Title: cis-Resveratrol

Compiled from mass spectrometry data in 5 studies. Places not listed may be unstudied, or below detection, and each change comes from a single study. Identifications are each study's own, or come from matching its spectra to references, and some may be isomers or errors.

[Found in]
* wine (Vitis vinifera); 3 studies
* grape juice (Vitis labrusca); 1 study
* berry (Vitis vinifera); 1 study